# N-Lactoylvaline

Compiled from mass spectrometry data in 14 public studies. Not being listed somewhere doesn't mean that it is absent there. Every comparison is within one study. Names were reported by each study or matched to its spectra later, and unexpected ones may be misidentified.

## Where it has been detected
• blood plasma (Homo sapiens) — 3 studies
• liver (Mus musculus) — 2 studies
• blood plasma (Capra hircus) — 1 study
• saliva (Homo sapiens) — 1 study
• gastrocnemius muscle (Mus musculus) — 1 study
• cecal content (Mus musculus) — 1 study
• blood plasma (Mus musculus) — 1 study
• brain (Mus musculus) — 1 study
• cecal contents (Rattus norvegicus) — 1 study
• blood serum (Rattus norvegicus) — 1 study

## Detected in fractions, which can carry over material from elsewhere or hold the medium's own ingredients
• Ect1/E6E7 cells, culture medium (Homo sapiens) — 1 study
• Ect1/E6E7 cells, culture medium (Homo sapiens with Gardnerella vaginalis) — 1 study
• Ect1/E6E7 cells, culture medium (Homo sapiens with Lactobacillus crispatus) — 1 study
• End1/E6E7 cells, culture medium (Homo sapiens) — 1 study
• End1/E6E7 cells, culture medium (Homo sapiens with Gardnerella vaginalis) — 1 study
• End1/E6E7 cells, culture medium (Homo sapiens with Lactobacillus crispatus) — 1 study
• VK2/E6E7 cells, culture medium (Homo sapiens) — 1 study
• VK2/E6E7 cells, culture medium (Homo sapiens with Gardnerella vaginalis) — 1 study
• VK2/E6E7 cells, culture medium (Homo sapiens with Lactobacillus crispatus) — 1 study
• cultured cells, culture medium (Lactobacillus crispatus) — 1 study
• MSIE cells, culture medium (Mus musculus) — 1 study

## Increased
• culture supernatant of human Ect1/E6E7 ectocervical epithelial cells; live G. vaginalis (24 h) vs untreated: 3.1-fold (n=3)
• culture supernatant of human End1/E6E7 endocervical epithelial cells; live G. vaginalis (24 h) vs untreated: 2.5-fold (n=3)
• culture supernatant of human THP-1 monocytic cells; live G. vaginalis vs untreated: 2.9-fold (n=3)
• culture supernatant of human VK2/E6E7 vaginal epithelial cells; live G. vaginalis (24 h) vs untreated: 1.8-fold (n=3)

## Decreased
• liver of young male C57BL/6J mice; modified 30% inulin fiber diet vs regular diet: 1.6-fold (n=5)